## 6-Ketolithocholic acid

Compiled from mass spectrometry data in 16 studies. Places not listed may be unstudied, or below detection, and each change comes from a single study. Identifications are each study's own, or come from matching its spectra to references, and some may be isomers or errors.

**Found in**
feces (Homo sapiens)  4 studies
feces (Mus musculus)  4 studies
blood serum (Homo sapiens)  2 studies
umbilical cord blood (Homo sapiens)  1 study
intestinal contents (Mus musculus)  1 study
colonic contents (Mus musculus)  1 study
ileal contents (Rattus norvegicus)  1 study
feces (Rattus norvegicus)  1 study
jejunal contents (Sus scrofa with Limosilactobacillus vaginalis)  1 study

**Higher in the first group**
podophyllotoxin (20 mg/kg/day) vs control, in serum of Sprague-Dawley rats: 5.1-fold (n=7)
oral L. vaginalis strain 244 vs PEDV infection alone, in jejunal contents of neonatal piglets: 20-fold (n=3)